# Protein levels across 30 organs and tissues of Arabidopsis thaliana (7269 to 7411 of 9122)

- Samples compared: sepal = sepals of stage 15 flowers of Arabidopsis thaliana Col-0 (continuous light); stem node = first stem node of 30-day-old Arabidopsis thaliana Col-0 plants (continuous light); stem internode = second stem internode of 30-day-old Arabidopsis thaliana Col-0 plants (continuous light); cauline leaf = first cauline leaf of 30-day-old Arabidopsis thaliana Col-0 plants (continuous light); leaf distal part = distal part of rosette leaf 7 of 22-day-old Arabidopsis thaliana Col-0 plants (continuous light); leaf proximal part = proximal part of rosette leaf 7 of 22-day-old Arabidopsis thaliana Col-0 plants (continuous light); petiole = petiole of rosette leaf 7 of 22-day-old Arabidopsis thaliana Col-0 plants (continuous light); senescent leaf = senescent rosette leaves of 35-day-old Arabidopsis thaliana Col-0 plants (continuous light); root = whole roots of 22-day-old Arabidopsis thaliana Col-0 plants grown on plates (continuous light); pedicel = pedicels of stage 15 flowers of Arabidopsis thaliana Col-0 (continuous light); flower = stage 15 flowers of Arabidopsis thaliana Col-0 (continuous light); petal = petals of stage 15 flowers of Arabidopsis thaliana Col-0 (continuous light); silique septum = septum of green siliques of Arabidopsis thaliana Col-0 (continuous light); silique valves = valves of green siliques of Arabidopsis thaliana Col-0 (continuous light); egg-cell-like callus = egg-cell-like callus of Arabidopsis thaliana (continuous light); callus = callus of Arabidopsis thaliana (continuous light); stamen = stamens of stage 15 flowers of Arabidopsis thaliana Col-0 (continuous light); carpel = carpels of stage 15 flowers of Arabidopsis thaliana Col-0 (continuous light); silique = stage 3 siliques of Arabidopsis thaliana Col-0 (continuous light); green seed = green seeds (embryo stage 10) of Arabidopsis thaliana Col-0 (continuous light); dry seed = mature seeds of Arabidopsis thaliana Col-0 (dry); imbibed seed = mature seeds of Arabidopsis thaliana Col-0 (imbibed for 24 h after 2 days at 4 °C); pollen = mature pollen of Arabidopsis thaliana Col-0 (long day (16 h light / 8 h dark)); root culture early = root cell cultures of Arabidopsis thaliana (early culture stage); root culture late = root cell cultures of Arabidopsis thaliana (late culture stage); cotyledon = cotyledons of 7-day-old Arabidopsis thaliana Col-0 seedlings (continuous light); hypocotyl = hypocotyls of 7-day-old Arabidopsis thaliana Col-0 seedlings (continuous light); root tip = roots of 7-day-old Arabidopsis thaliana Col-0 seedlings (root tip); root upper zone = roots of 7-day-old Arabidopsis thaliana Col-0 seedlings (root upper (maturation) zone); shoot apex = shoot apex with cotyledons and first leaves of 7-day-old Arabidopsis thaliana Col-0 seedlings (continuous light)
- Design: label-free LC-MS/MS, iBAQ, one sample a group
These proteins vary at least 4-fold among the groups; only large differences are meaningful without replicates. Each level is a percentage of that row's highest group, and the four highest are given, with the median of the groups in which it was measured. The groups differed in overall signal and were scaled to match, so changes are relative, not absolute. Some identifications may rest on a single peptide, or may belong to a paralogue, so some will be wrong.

| gene | protein | levels |
| --- | --- | --- |
| MSI3 | WD-40 repeat-containing protein MSI3 | root culture early (100), egg-cell-like callus (87), root culture late (71), carpel (60), median of 30 (26) |
| HAG3 | Elongator complex protein 3 | root culture early (100), egg-cell-like callus (84), callus (81), root tip (73), median of 30 (27) |
| GPA1 | Guanine nucleotide-binding protein alpha-1 subunit | egg-cell-like callus (100), stamen (79), sepal (63), root culture late (58), median of 30 (32) |
| LCV2 | Protein LIKE COV 2 | imbibed seed (100), dry seed (63), silique valves (40), green seed (37), median of 30 (23) |
| At2g25910 | 3'-5' exonuclease domain-containing protein / K homology domain-containing protein / KH domain-containing protein | egg-cell-like callus (100), pollen (92), silique septum (49), leaf proximal part (34), median of 30 (15) |
| DIR21 | Dirigent protein 21 | root upper zone (100), root (89), root tip (63), cauline leaf (30), median of 26 (3) |
| PAB7 | Polyadenylate-binding protein 7 | pollen (100), silique valves (17), stamen (15), root culture early (15), median of 28 (2) |
| AT5G40660 |  | root culture early (100), root tip (69), petiole (48), imbibed seed (38), median of 30 (23) |
| CRP1 | Pentatricopeptide repeat-containing protein At5g42310, chloroplastic | cotyledon (100), shoot apex (75), leaf proximal part (65), leaf distal part (55), median of 30 (6) |
| CPK26 | Calcium-dependent protein kinase 26 | pollen (100), stamen (12), flower (4), silique septum (3), median of 13 (1) |
| CRRSP34 | Cysteine-rich repeat secretory protein 34 | pollen (100), stamen (12), root (5), root tip (4), median of 12 (1) |
| At1g35220 | FAM91 carboxy-terminus protein | pollen (100), egg-cell-like callus (34), stem internode (32), cotyledon (31), median of 30 (21) |
| ARASP | Membrane metalloprotease ARASP, chloroplastic | cotyledon (100), leaf proximal part (65), cauline leaf (64), leaf distal part (57), median of 30 (10) |
| IQD2 | Protein IQ-DOMAIN 2 | root upper zone (100), egg-cell-like callus (97), leaf distal part (90), stem internode (78), median of 30 (48) |
| KAPP | Protein phosphatase 2C 70 | pollen (100), pedicel (90), cotyledon (28), root culture early (27), median of 30 (14) |
| At1g69980 | At1g69980 | pollen (100), green seed (26), stem internode (23), leaf distal part (21), median of 30 (6) |
| SDR5 | Short-chain dehydrogenase reductase 5 | imbibed seed (100), dry seed (57), green seed (24), silique (6), median of 10 (1) |
| TYW1 | S-adenosyl-L-methionine-dependent tRNA 4-demethylwyosine synthase | root culture early (100), callus (73), root upper zone (51), egg-cell-like callus (45), median of 30 (22) |
| At5g16210 | AT5g16210/T21H19_130 | pollen (100), cauline leaf (31), stamen (27), root tip (23), median of 30 (17) |
| SCAMP4 | Secretory carrier-associated membrane protein 4 | silique (100), green seed (91), root (88), egg-cell-like callus (79), median of 30 (47) |
| PBL11 | Probable serine/threonine-protein kinase PBL11 | cauline leaf (100), petal (88), silique (75), pedicel (66), median of 30 (47) |
| ROD1 | Phosphatidylcholine:diacylglycerol cholinephosphotransferase 1 | green seed (100), pollen (25), silique (25), stamen (24), median of 25 (7) |
| SGS3 | Protein SUPPRESSOR OF GENE SILENCING 3 | root culture early (100), carpel (63), flower (43), root culture late (43), median of 30 (12) |
| At4g17210 | Putative WEB family protein At4g17210 | pollen (100), stamen (7), senescent leaf (4), silique septum (1), median of 20 (<1) |
| At1g71430 | Uncharacterized protein | root culture early (100), root tip (82), imbibed seed (74), egg-cell-like callus (61), median of 24 (25) |
| SWO1 | Protein SWOLLEN 1 | dry seed (100), imbibed seed (95), root culture late (78), callus (69), median of 30 (32) |
| At4g17610 | tRNA (guanosine(18)-2'-O)-methyltransferase TARBP1 | silique valves (100), pedicel (87), silique septum (57), hypocotyl (39), median of 30 (6) |
| ICP55 | Intermediate cleaving peptidase 55, mitochondrial | egg-cell-like callus (100), pollen (89), root culture early (80), callus (67), median of 30 (33) |
| NAR1 | Protein NAR1 | root culture early (100), senescent leaf (89), root culture late (87), egg-cell-like callus (63), median of 30 (23) |
| FCA | Flowering time control protein FCA | leaf proximal part (100), callus (14), root culture early (12), root culture late (9), median of 30 (3) |
| At1g73885 | AT-rich interactive domain protein | cotyledon (100), shoot apex (57), carpel (49), leaf distal part (28), median of 21 (7) |
| At1g64430 | AT1G64430 protein | cotyledon (100), leaf proximal part (97), cauline leaf (78), dry seed (70), median of 30 (23) |
| TOM2AH1 | Tetraspanin-20 | pollen (100), silique valves (92), senescent leaf (88), root (64), median of 30 (24) |
| GET3C | ATPase GET3C | root culture early (100), root culture late (69), root tip (59), callus (58), median of 30 (6) |
| At5g60530 | Late embryogenesis abundant (LEA) protein-like protein | root tip (100), callus (68), root (19), root upper zone (14), median of 11 (<1) |
| CALS4 | Callose synthase 4 | petal (100), root upper zone (52), silique valves (6), pollen (4), median of 19 (<1) |
| SHH2 | Protein SAWADEE HOMEODOMAIN HOMOLOG 2 | imbibed seed (100), carpel (27), dry seed (26), silique (26), median of 30 (8) |
| LCD | L-cysteine desulfhydrase | egg-cell-like callus (100), callus (87), root culture late (74), carpel (57), median of 30 (27) |
| NOB1 | RNA-binding NOB1-like protein | root culture early (100), green seed (63), root tip (61), egg-cell-like callus (50), median of 30 (23) |
| TBL26 | Protein trichome birefringence-like 26 | leaf distal part (100), stamen (65), leaf proximal part (58), petal (40), median of 29 (4) |
| VP22-1 | Vacuolar protein sorting-associated protein 22 homolog 1 | petal (100), sepal (21), pollen (21), dry seed (20), median of 30 (10) |
| RABG2 | Ras-related protein RABG2 | petal (100), stamen (91), sepal (84), root tip (46), median of 29 (13) |
| SP1L4 | Protein SPIRAL1-like 4 | pollen (100), root tip (31), leaf proximal part (24), cotyledon (23), median of 22 (6) |
| RBCX2 | Chaperonin-like RbcX protein 2, chloroplastic | petiole (100), shoot apex (80), sepal (54), silique valves (52), median of 24 (12) |
| At3g20720 | Amino-terminal region of chorein | pollen (100), stamen (25), petiole (21), hypocotyl (19), median of 30 (12) |
| At3g01410 | Polynucleotidyl transferase, ribonuclease H-like superfamily protein | root culture early (100), callus (32), egg-cell-like callus (27), carpel (14), median of 24 (3) |
| SYP51 | Syntaxin-51 | pollen (100), dry seed (83), senescent leaf (77), egg-cell-like callus (72), median of 30 (46) |
| At1g71810 | Uncharacterized aarF domain-containing protein kinase At1g71810, chloroplastic | senescent leaf (100), cotyledon (92), cauline leaf (92), silique valves (85), median of 30 (18) |
| PATROL1 | Protein unc-13 homolog | senescent leaf (100), petal (63), stem internode (62), petiole (57), median of 30 (36) |
| EMB1687 | Probable ribonuclease P/MRP protein subunit POP5 | stem internode (100), cauline leaf (52), shoot apex (46), root upper zone (16), median of 16 (2) |
| At3g07660 | Flocculation protein (DUF1296) | root culture early (100), egg-cell-like callus (70), root culture late (59), root upper zone (50), median of 30 (30) |
| At2g47250 | Probable pre-mRNA-splicing factor ATP-dependent RNA helicase DEAH3 | root culture early (100), root culture late (50), dry seed (45), shoot apex (42), median of 30 (25) |
| At5g12320 | (thale cress) hypothetical protein | root culture early (100), pollen (49), root culture late (31), carpel (26), median of 26 (4) |
| MBD2 | Methyl-CpG-binding domain-containing protein 2 | stamen (100), pollen (48), root culture late (36), petal (35), median of 30 (10) |
| UBP10 | Ubiquitin carboxyl-terminal hydrolase 10 | pollen (100), egg-cell-like callus (53), root upper zone (49), root culture early (42), median of 30 (21) |
| At4g33380 | Apple domain-containing protein | pollen (100), pedicel (23), stem internode (18), stamen (15), median of 28 (6) |
| CPK10 | Calcium-dependent protein kinase 10 | egg-cell-like callus (100), silique septum (85), stem internode (78), silique valves (78), median of 30 (40) |
| KPHMT2 | 3-methyl-2-oxobutanoate hydroxymethyltransferase 2, mitochondrial | imbibed seed (100), pollen (80), callus (58), dry seed (58), median of 30 (25) |
| AT5G23200 |  | silique valves (100), egg-cell-like callus (89), pollen (66), root culture early (53), median of 30 (29) |
| AHL8 | AT-hook motif nuclear-localized protein 8 | pollen (100), root culture early (52), callus (40), dry seed (32), median of 25 (10) |
| AT4G02120 |  | cauline leaf (100), leaf proximal part (74), silique valves (71), senescent leaf (71), median of 30 (35) |
| At3g18430 | Calcineurin b subunit (Protein phosphatase 2b regulatory subunit)-like protein | imbibed seed (100), leaf distal part (91), senescent leaf (88), cauline leaf (85), median of 30 (30) |
| EXO84B | Exocyst complex component EXO84B | stem internode (100), cauline leaf (93), stem node (89), leaf proximal part (81), median of 30 (62) |
| STY13 | Serine/threonine-protein kinase STY13 | egg-cell-like callus (100), root culture late (36), stem internode (32), senescent leaf (32), median of 30 (22) |
| LCR45 | Defensin-like protein 75 | silique (100), silique valves (79), silique septum (61), carpel (53), median of 8 (50) |
| VPS9A | Vacuolar protein sorting-associated protein 9A | dry seed (100), pollen (82), stem internode (67), silique septum (65), median of 30 (40) |
| CPK18 | Calcium-dependent protein kinase 18 | imbibed seed (100), sepal (1), callus (<1), petal (<1), median of 6 (<1) |
| AT5G01430 |  | root culture early (100), root culture late (41), dry seed (41), callus (39), median of 28 (12) |
| ATG1B | Serine/threonine-protein kinase ATG1b | dry seed (100), root culture early (14), root culture late (11), silique septum (9), median of 30 (5) |
| ADF4 | Actin-depolymerizing factor 4 | leaf proximal part (100), stem node (64), leaf distal part (59), petiole (56), median of 28 (25) |
| ABCG6 | ABC transporter G family member 6 | stamen (100), root culture early (10), root upper zone (6), flower (6), median of 20 (2) |
| NPF2.8 | Protein NRT1/ PTR FAMILY 2.8 | pollen (100), stamen (13), egg-cell-like callus (2), petal (2), median of 10 (<1) |
| ABCG37 | ABC transporter G family member 37 | root tip (100), root upper zone (80), imbibed seed (59), silique valves (52), median of 30 (4) |
| At3g02320 | tRNA (guanine(26)-N(2))-dimethyltransferase 2 | leaf proximal part (100), root culture early (37), egg-cell-like callus (28), root upper zone (21), median of 29 (8) |
| WCRKC1 | Thioredoxin-like 3-1, chloroplastic | leaf distal part (100), cauline leaf (100), leaf proximal part (96), sepal (60), median of 26 (9) |
| UNE12 | Transcription factor UNE12 | root culture late (100), root upper zone (61), root (46), root culture early (41), median of 29 (13) |
| CSLB4 | Cellulose synthase-like protein B4 | cotyledon (100), silique valves (61), hypocotyl (58), shoot apex (50), median of 27 (9) |
| At1g51730 | Ubiquitin-conjugating enzyme family protein | petiole (100), pollen (97), leaf distal part (89), cotyledon (84), median of 30 (57) |
| AT5G58740 |  | dry seed (100), imbibed seed (98), pollen (93), green seed (71), median of 30 (39) |
| ZIP2 | Zinc transporter 2 | root tip (100), root (37), root upper zone (33), root culture early (33), median of 12 (4) |
| HDA5 | Histone deacetylase 5 | pollen (100), root culture early (76), senescent leaf (57), root culture late (55), median of 30 (44) |
| At3g62550 | Adenine nucleotide alpha hydrolases-like superfamily protein | cotyledon (100), leaf proximal part (52), leaf distal part (40), shoot apex (27), median of 24 (3) |
| At1g22800 | Putative methyltransferase At1g22800, mitochondrial | imbibed seed (100), dry seed (89), callus (87), pollen (78), median of 30 (44) |
| At5g05570 | V-SNARE coiled-coil homology domain-containing protein | pollen (100), root upper zone (32), stamen (29), stem internode (19), median of 30 (13) |
| RPL35AD | Large ribosomal subunit protein eL33x | green seed (100), egg-cell-like callus (54), stem node (39), root tip (38), median of 28 (10) |
| At5g02590 | Tetratricopeptide repeat (TPR)-like superfamily protein | silique valves (100), pedicel (38), dry seed (38), silique (33), median of 30 (10) |
| At1g69050 | At1g69050 | pollen (100), stamen (2), root tip (<1), flower (<1), median of 6 (<1) |
| OTU4 | OVARIAN TUMOR DOMAIN-containing deubiquitinating enzyme 4 | pollen (100), root culture late (62), root culture early (42), imbibed seed (36), median of 30 (18) |
| FTSHI5 | Probable inactive ATP-dependent zinc metalloprotease FTSHI 5, chloroplastic | cotyledon (100), shoot apex (99), leaf proximal part (83), leaf distal part (70), median of 30 (27) |
| At5g41770 | Crooked neck protein, putative / cell cycle protein | root culture late (100), egg-cell-like callus (66), dry seed (65), silique (57), median of 30 (32) |
| At5g22280 | Peptidyl-prolyl cis-trans isomerase G | dry seed (100), green seed (29), silique (21), imbibed seed (16), median of 25 (5) |
| UGT71C2 | UDP-glycosyltransferase 71C2 | root culture late (100), root culture early (58), root tip (33), root (32), median of 27 (1) |
| CYP57 | Peptidyl-prolyl cis-trans isomerase CYP57 | dry seed (100), root culture late (58), root culture early (51), carpel (43), median of 30 (23) |
| ABCB26 | ABC transporter B family member 26, chloroplastic | cauline leaf (100), leaf distal part (81), cotyledon (76), leaf proximal part (75), median of 30 (14) |
| DCAF1 | DDB1- and CUL4-associated factor homolog 1 | root culture early (100), egg-cell-like callus (93), root culture late (86), callus (67), median of 30 (21) |
| At5g49980 | Transport inhibitor response 1-like protein | cauline leaf (100), hypocotyl (96), egg-cell-like callus (74), silique valves (68), median of 30 (44) |
| RH47 | DEAD-box ATP-dependent RNA helicase 47, mitochondrial | shoot apex (100), cotyledon (59), egg-cell-like callus (55), leaf distal part (45), median of 30 (9) |
| BASS4 | Probable sodium/metabolite cotransporter BASS4, chloroplastic | cotyledon (100), leaf proximal part (63), leaf distal part (52), silique valves (28), median of 28 (8) |
| At3g18390 | EMB1865 | shoot apex (100), cotyledon (79), leaf distal part (57), silique (31), median of 30 (5) |
| CKL12 | Casein kinase 1-like protein 12 | pollen (100), carpel (45), stamen (39), petal (32), median of 30 (19) |
| BAS | Beta-amyrin synthase | pedicel (100), silique valves (25), stem internode (18), silique (17), median of 28 (3) |
| B'THETA | Serine/threonine protein phosphatase 2A 57 kDa regulatory subunit B' theta isoform | pollen (100), stamen (24), root tip (21), stem internode (20), median of 30 (15) |
| PME68 | Probable pectinesterase 68 | shoot apex (100), silique (63), carpel (50), pedicel (17), median of 25 (3) |
| CKL2 | Casein kinase 1-like protein 2 | leaf proximal part (100), pollen (96), stem node (87), cauline leaf (84), median of 30 (59) |
| CAR11 | Protein C2-DOMAIN ABA-RELATED 11 | senescent leaf (100), egg-cell-like callus (96), dry seed (96), imbibed seed (69), median of 29 (24) |
| PUX11 | Plant UBX domain-containing protein 11 | imbibed seed (100), pollen (75), root upper zone (62), dry seed (62), median of 30 (32) |
| ML5 | Protein MEI2-like 5 | green seed (100), imbibed seed (86), sepal (82), stem node (76), median of 30 (38) |
| PURU1 | Formyltetrahydrofolate deformylase 1, mitochondrial | cotyledon (100), egg-cell-like callus (69), shoot apex (60), senescent leaf (59), median of 30 (31) |
| At2g46320 | Mitochondrial substrate carrier family protein | pollen (100), senescent leaf (26), stamen (21), sepal (18), median of 30 (7) |
| At4g08025 | ECA1 gametogenesis family protein (DUF784) | carpel (100), flower (59), silique (49), silique septum (30), median of 8 (1) |
| OSCA1.7 | Hyperosmolality-gated Ca2+ permeable channel 1.7 | pollen (100), stamen (11), flower (2), petal (<1), median of 13 (<1) |
| HST1 | Protein HASTY 1 | imbibed seed (100), dry seed (73), root culture late (57), root culture early (56), median of 30 (15) |
| At1g66520 | Methionyl-tRNA formyltransferase, mitochondrial | cauline leaf (100), cotyledon (82), shoot apex (80), leaf proximal part (67), median of 30 (24) |
| CYP23 | Peptidyl-prolyl cis-trans isomerase CYP23 | green seed (100), imbibed seed (92), pollen (86), root tip (76), median of 30 (33) |
| CYP714A1 | Cytochrome P450 714A1 | dry seed (100), imbibed seed (75), green seed (19), shoot apex (17), median of 28 (<1) |
| ENDO4 | Endonuclease 4 | dry seed (100), silique valves (96), imbibed seed (88), green seed (71), median of 30 (19) |
| AT1G67580 |  | pollen (100), leaf proximal part (69), leaf distal part (53), cotyledon (52), median of 30 (24) |
| At3g09860 | Uncharacterized protein | shoot apex (100), cotyledon (99), leaf distal part (86), leaf proximal part (83), median of 26 (12) |
| LECRKS2 | Receptor like protein kinase S.2 | pedicel (100), leaf proximal part (6), leaf distal part (3), stem internode (3), median of 28 (<1) |
| At1g53645 | Uncharacterized protein At1g53645 | root upper zone (100), root culture early (99), root tip (83), callus (66), median of 30 (31) |
| At1g08580 | (thale cress) hypothetical protein | root culture early (100), carpel (40), root tip (27), silique (21), median of 19 (9) |
| At4g26370 | Antitermination NusB domain-containing protein | shoot apex (100), silique valves (53), cotyledon (48), silique (33), median of 28 (8) |
| At5g67610 | Transmembrane protein (DUF2215) | pollen (100), dry seed (54), cotyledon (45), green seed (45), median of 30 (20) |
| CHR11 | ISWI chromatin-remodeling complex ATPase CHR11 | egg-cell-like callus (100), root culture early (98), dry seed (97), root culture late (90), median of 30 (35) |
| CRWN3 | Protein CROWDED NUCLEI 3 | egg-cell-like callus (100), dry seed (93), imbibed seed (86), callus (61), median of 30 (29) |
| At1g11905 | Endoplasmic reticulum transmembrane protein | pollen (100), stem node (90), root culture early (51), silique septum (44), median of 30 (25) |
| CPK32 | Calcium-dependent protein kinase 32 | root culture late (100), stem internode (84), silique valves (77), cauline leaf (72), median of 30 (28) |
| RNR1 | Ribonucleoside-diphosphate reductase large subunit | root culture early (100), callus (76), egg-cell-like callus (46), root tip (44), median of 30 (14) |
| NAC056 | NAC transcription factor 56 | silique septum (100), silique valves (90), green seed (24), stamen (17), median of 30 (3) |
| 4CLL8 | 4-coumarate--CoA ligase-like 8 | petal (100), stamen (82), flower (35), sepal (16), median of 29 (4) |
| At3g15900 | (thale cress) hypothetical protein | cotyledon (100), silique septum (80), leaf proximal part (76), pedicel (56), median of 25 (14) |
| TOM7-2 | Mitochondrial import receptor subunit TOM7-2 | root culture early (100), root culture late (23), root upper zone (15), root tip (9), median of 9 (8) |
| LTP9 | Non-specific lipid-transfer protein 9 | green seed (100), silique septum (23), silique (12), root upper zone (3), median of 9 (2) |
| HMA1 | Probable cadmium/zinc-transporting ATPase HMA1, chloroplastic | cotyledon (100), cauline leaf (76), shoot apex (67), leaf distal part (67), median of 30 (41) |
| At5g15750 | U3 small nucleolar ribonucleoprotein protein IMP3 | root culture early (100), root culture late (45), callus (44), root upper zone (37), median of 30 (9) |
| TRM11 |  | root culture early (100), egg-cell-like callus (59), root tip (46), callus (45), median of 30 (15) |
| POLD1 | DNA polymerase delta catalytic subunit | callus (100), root culture late (94), egg-cell-like callus (90), root culture early (74), median of 30 (14) |
| At3g23175 | HR-like lesion-inducing protein-like protein | callus (100), root tip (64), root upper zone (57), root (26), median of 13 (2) |
| RH40 | DEAD-box ATP-dependent RNA helicase 40 | root culture early (100), pollen (80), root culture late (79), egg-cell-like callus (77), median of 30 (39) |
| GAUT4 | Probable galacturonosyltransferase 4 | pollen (100), green seed (48), cotyledon (47), root tip (46), median of 30 (31) |
| QUA2 | Probable pectin methyltransferase QUA2 | pedicel (100), petal (80), petiole (67), silique (56), median of 30 (37) |
| PAO4 | Probable polyamine oxidase 4 | pollen (100), root tip (80), root culture early (34), stamen (25), median of 26 (3) |
| DTX29 | Protein DETOXIFICATION 29 | pollen (100), root culture early (70), petal (43), stamen (43), median of 29 (5) |